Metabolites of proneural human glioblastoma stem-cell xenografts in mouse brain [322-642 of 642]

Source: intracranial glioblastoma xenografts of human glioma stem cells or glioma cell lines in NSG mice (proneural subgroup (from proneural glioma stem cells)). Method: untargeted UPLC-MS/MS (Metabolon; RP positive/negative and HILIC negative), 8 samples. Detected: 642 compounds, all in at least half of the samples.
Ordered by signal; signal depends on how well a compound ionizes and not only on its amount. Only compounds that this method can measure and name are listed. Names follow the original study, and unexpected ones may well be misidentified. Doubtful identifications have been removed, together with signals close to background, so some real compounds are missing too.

322. Sphinganine
323. Stachydrine
324. PC 18:2_18:2
325. Saccharopine
326. MG 16:1 (tentative)
327. LPI 20:4 (tentative)
328. PC 14:0_20:4 (tentative)
329. Imidazolelactic acid
330. Dehydroascorbic acid
331. N6-Methyllysine
332. Methionine sulfoxide
333. Thiamine monophosphate
334. PE P-16:0/18:2 (tentative)
335. Nicotinamide riboside
336. 1,5-Anhydroglucitol
337. CAR 20:0 (tentative)
338. N6-Carboxymethyllysine
339. UDP-glucose
340. Heme
341. LPI 16:0
342. N-Acetylhistidine
343. N-Acetylglucosamine 6-phosphate
344. CAR 18:2 (tentative)
345. SM 39:1;O2 (tentative)
346. Glycerophosphoserine (tentative)
347. Cer 42:3;O2 (tentative)
348. Guanidinoethyl sulfonate
349. Thiamine
350. Allothreonine
351. Maltose — found in 7 of 8
352. MG 22:6
353. LPC 16:0 (tentative)
354. UDP-galactose
355. Cer 18:2;O2/22:0 (tentative) — found in 7 of 8
356. Maltotriose
357. FA 19:1
358. Galactosylhydroxylysine
359. Mannose
360. SM 33:1;O2 (tentative)
361. Tartronic acid
362. Glycerophosphoinositol (tentative)
363. LPC 18:2
364. 3-Hydroxyadipic acid
365. Galactose 1-phosphate — found in 6 of 8
366. MG 18:2
367. Hydroxytrimethyllysine (tentative)
368. 5-Hydroxyindoleacetic acid
369. 2-Methylcitric acid or Homocitric acid
370. Ribose — found in 5 of 8
371. Xanthosine
372. UMP
373. CAR 22:6 (tentative)
374. PE 16:0_16:0 (tentative)
375. Mannonic acid (tentative)
376. 5-Aminopentanoic acid — found in 5 of 8
377. CAR 6:0
378. Pseudouridine
379. CAR 22:4 (tentative)
380. EPA
381. 2-Hydroxypalmitic acid
382. 2-Hydroxybehenic acid
383. Maleic acid
384. 2-Hydroxyadipic acid
385. Pyruvic acid
386. Pyridoxamine 5'-phosphate
387. Caprylic acid
388. LPS 18:1
389. Phosphoenolpyruvic acid
390. FA 18:3
391. 3-Hydroxyisovaleric acid
392. Acetylglycine
393. CAR 9:0
394. N-Acetylalanine
395. Arabinose
396. Galactonic acid
397. Glutaric acid
398. Retinol
399. S-Adenosylhomocysteine
400. CAR 17:0 (tentative)
401. 2-Hydroxynervonic acid (tentative)
402. N-Palmitoyltaurine
403. Formiminoglutamic acid
404. Benzoic acid
405. LPE 18:0 (tentative)
406. CAR 20:2 (tentative)
407. CAR 20:3 (tentative)
408. CAR 6:0;OH
409. N-Acetyl-beta-alanine
410. SM 38:0;O2 (tentative)
411. Homostachydrine (tentative)
412. LPI 18:1
413. FA 24:6
414. 7-Methylguanine
415. Capric acid
416. HexCer 18:0;O2/18:0 (tentative)
417. Nicotinamide N-oxide
418. Sarcosine — found in 6 of 8
419. CAR 16:0;OH
420. DG 16:0_18:1 (tentative)
421. Coenzyme A
422. Pyridoxal 5'-phosphate — found in 7 of 8
423. N-Acetyltaurine
424. N-Methylalanine — found in 7 of 8
425. Carboxyethyl-GABA
426. NAD+
427. MG 20:3
428. Leu-Gly
429. Deoxycholic acid
430. Dimethyl sulfone
431. Salicylic acid
432. N-Stearoyltaurine
433. Dihydrouridine
434. Thymidine
435. gamma-Glu-Val — found in 7 of 8
436. 1-Pyrroline-5-carboxylic acid — found in 5 of 8
437. Pi-Methylimidazoleacetic acid
438. Cer 18:0;O2/18:0 (tentative) — found in 5 of 8
439. Galactitol
440. Cholest-4-en-3-one — found in 7 of 8
441. Caproic acid
442. N-Acetylglucosamine 1-phosphate
443. CAR 22:1 (tentative) — found in 7 of 8
444. N-Acetylthreonine
445. DG 18:1_18:1 (tentative) — found in 7 of 8
446. Palmitoleoyl ethanolamide (tentative) — found in 7 of 8
447. LPC 24:0
448. Leu-Ala
449. Maltotetraose
450. Phytosphingosine
451. N-Palmitoyl serine
452. FA 22:2
453. Ribitol
454. CAR 8:0;OH
455. 3-Methylglutaconic acid
456. Uric acid
457. Tiglylcarnitine
458. CAR 18:1;OH
459. N-Methylproline — found in 6 of 8
460. Pantetheine
461. LPG 16:0 (tentative)
462. Pterin
463. 4-Hydroxybutyric acid
464. Erythritol
465. CAR 15:0 (tentative)
466. Anandamide
467. Methylguanidine
468. Ribulose or Xylulose
469. CMP-N-acetylneuraminic acid
470. Palmitoyl-CoA
471. UDP-glucuronic acid
472. Picolinic acid — found in 5 of 8
473. Anserine
474. N-Arachidonoyl taurine
475. Isocitric lactone
476. 3-Hydroxyhexanoic acid
477. NMN
478. Dephospho-CoA
479. N-Acetylmethionine sulfoxide
480. N2,N2-Dimethylguanosine
481. N-Oleoyl taurine
482. CAR 10:0 — found in 5 of 8
483. Deoxyadenosine
484. N-Formylmethionine
485. Palmitoylcholine
486. CAR 10:0;OH
487. 6-Phosphogluconic acid
488. Linoleoyl ethanolamide
489. 2'-O-Methylcytidine
490. MG 14:0
491. Leu-Gln (tentative)
492. 3,4-Dihydroxybutyric acid
493. Cholesterol sulfate
494. MG 22:6 (tentative)
495. Fructoselysine
496. CAR 18:3 (tentative) — found in 7 of 8
497. Gly-Leu
498. Deoxyuridine
499. N6-Methyladenosine
500. Pantetheine 4'-phosphate
501. MG 17:1 (tentative)
502. SM 18:0;O2/22:0 (tentative) — found in 4 of 8
503. ADP-ribose
504. gamma-Glu-Met
505. LPG 18:1 (tentative) — found in 6 of 8
506. SM 18:1;O2/16:0;O (tentative) — found in 5 of 8
507. 3-Amino-2-piperidone
508. Prostaglandin F2alpha
509. Guanidinosuccinic acid
510. Succinyladenosine
511. LPG 18:0
512. MG 20:2
513. 6-keto-Prostaglandin F1alpha
514. FAD
515. Imidazolepropionic acid
516. N-Acetylasparagine
517. 13-HODE or 9-HODE
518. Mesaconic acid — found in 6 of 8
519. Deoxyinosine
520. Riboflavin — found in 7 of 8
521. AICAR — found in 7 of 8
522. Deoxyguanosine
523. Phe-Gly
524. gamma-Glu-His — found in 7 of 8
525. Docosahexaenoyl ethanolamide
526. Biliverdin
527. Ribose 5-phosphate — found in 4 of 8
528. LPE 18:2 (tentative) — found in 6 of 8
529. N-Stearoylserine (tentative)
530. S-(1,2-Dicarboxyethyl)glutathione
531. Cystine
532. 5-Methylcytidine — found in 5 of 8
533. 3-Hydroxyhexanoylcarnitine — found in 4 of 8
534. FA 14:2 (tentative)
535. N-Oleoyl serine
536. 3-Ureidopropionic acid
537. GTP — found in 6 of 8
538. FA 16:2
539. Urocanic acid — found in 7 of 8
540. Histamine — found in 7 of 8
541. 3-Methyl-2-oxobutanoic acid
542. o-Tyrosine
543. MG 20:3 (tentative)
544. Deoxycytidine
545. 1-Carboxyethylphenylalanine
546. CAR 4:1 — found in 7 of 8
547. Adenylosuccinic acid
548. SM 18:2;O2/18:1 (tentative) — found in 4 of 8
549. epsilon-(gamma-Glutamyl)lysine
550. GDP — found in 4 of 8
551. Cer 32:1;O2 (tentative) — found in 4 of 8
552. N-Glycolylneuraminic acid
553. N-Acetylcadaverine
554. 1-Ribosylimidazoleacetic acid (tentative) — found in 7 of 8
555. Gly-Val
556. 1-Carboxyethylleucine
557. Behenic acid (tentative) — found in 6 of 8
558. 2-Hydroxy-4-(methylthio)butanoic acid
559. 4-Pyridoxic acid
560. Prostaglandin E2
561. MG 20:2 (tentative)
562. Dihydrouracil
563. Oxindolylalanine — found in 7 of 8
564. gamma-Glu-Tyr — found in 7 of 8
565. MG 15:0
566. 2-Hydroxy-3-methylbutyric acid
567. 1-Carboxyethylvaline
568. FMN
569. S-Methylglutathione
570. Acetyl-CoA
571. CAR 6:0;DC — found in 5 of 8
572. 2-Hydroxydecanoic acid
573. 3-Hydroxydecanoic acid
574. Adenosine 2'-phosphate — found in 7 of 8
575. gamma-Glu-Lys — found in 7 of 8
576. gamma-Glu-Phe — found in 7 of 8
577. dAMP — found in 4 of 8
578. N-Acetylphenylalanine
579. Phe-Ala — found in 7 of 8
580. Butyric acid or Isobutyric acid
581. Phenylacetylglycine — found in 6 of 8
582. Indolelactic acid
583. Glucuronic acid — found in 7 of 8
584. Indole-3-carboxaldehyde — found in 4 of 8
585. Catechol sulfate
586. UDP — found in 6 of 8
587. Adenosine 3',5'-diphosphate — found in 5 of 8
588. Xanthosine 5'-monophosphate — found in 6 of 8
589. Corticosterone
590. Maltopentaose — found in 4 of 8
591. O-Sulfotyrosine
592. gamma-Glu-Cit (tentative) — found in 6 of 8
593. N1-Methyl-2-pyridone-5-carboxamide
594. LPG 18:2 (tentative) — found in 7 of 8
595. Succinoyltaurine — found in 6 of 8
596. 6-Oxopiperidine-2-carboxylic acid
597. UTP — found in 6 of 8
598. 3-Hydroxydodecanoic acid
599. LPS 16:0 (tentative)
600. Azelaic acid
601. Thiamine pyrophosphate — found in 6 of 8
602. Biotin — found in 6 of 8
603. Homocysteine — found in 4 of 8
604. 5-Methylthioribose (tentative) — found in 4 of 8
605. 1-Carboxyethyltyrosine
606. Phenylpyruvic acid — found in 5 of 8
607. Indoxyl sulfate — found in 6 of 8
608. 3-Methoxytyrosine — found in 6 of 8
609. GDP-fucose — found in 6 of 8
610. gamma-Glu-Leu
611. N6-Carbamoylthreonyladenosine
612. cAMP — found in 7 of 8
613. Sebacic acid
614. Tyr-Gly — found in 7 of 8
615. 7alpha-Hydroxy-3-oxo-4-cholestenoic acid — found in 6 of 8
616. 2-Hydroxylauric acid
617. 2-Hydroxyoctanoic acid — found in 7 of 8
618. N-Acetylleucine
619. S1P — found in 5 of 8
620. 3-Hydroxyoctanoic acid
621. N-Acetyltyrosine
622. N-Palmitoleoyltaurine (tentative)
623. 2,3-Dihydroxyisovaleric acid — found in 5 of 8
624. 1-Carboxyethylisoleucine — found in 7 of 8
625. N-Acetylisoleucine
626. N-Acetylvaline
627. Equol sulfate — found in 5 of 8
628. Ile-Gly — found in 7 of 8
629. 3-Methylhistidine — found in 6 of 8
630. Guanine — found in 6 of 8
631. CDP — found in 4 of 8
632. Phenyllactic acid — found in 7 of 8
633. 5-Methyluridine
634. Ketoleucine — found in 4 of 8
635. 4-Hydroxyphenylpyruvic acid — found in 5 of 8
636. N-Acetylcarnosine — found in 4 of 8
637. N2-Acetyllysine — found in 6 of 8
638. 3-Methyl-2-oxovaleric acid — found in 4 of 8
639. Undecanedioic acid — found in 4 of 8
640. 2-Hydroxyisocaproic acid — found in 5 of 8
641. 2-Hydroxycaproic acid — found in 4 of 8
642. 2-Hydroxy-3-methylpentanoic acid — found in 4 of 8